**Bile acids in ileal contents of mice with DSS-induced colitis compared with healthy controls**

Mice were given dextran sulfate sodium (DSS), a chemical that damages the intestinal epithelium and causes colitis resembling human inflammatory bowel disease. Bile acids in the ileal contents were quantified by targeted liquid chromatography–tandem mass spectrometry with multiple reaction monitoring against reference standards. Gut bacteria deconjugate and chemically modify the bile acids secreted by the liver, so the bile acid mix in the gut reflects both host and microbial metabolism.

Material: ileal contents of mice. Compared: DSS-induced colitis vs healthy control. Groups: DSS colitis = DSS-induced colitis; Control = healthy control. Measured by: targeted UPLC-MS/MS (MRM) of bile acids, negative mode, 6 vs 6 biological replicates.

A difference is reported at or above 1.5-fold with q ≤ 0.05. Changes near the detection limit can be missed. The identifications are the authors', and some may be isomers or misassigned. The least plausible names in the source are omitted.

Of 27 compounds compared, none was higher and 2 lower in “DSS colitis” than in “Control”.

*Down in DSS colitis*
Ursodeoxycholic acid: 3.4-fold, 6/6 agree; Hyodeoxycholic acid: 1.8-fold, 6/6 agree.

Two bile acids pass the test, and both are lower with colitis: ursodeoxycholic acid by about threefold and hyodeoxycholic acid by less than twofold. Both are hydroxylated bile acids whose levels in the gut depend partly on bacterial transformation.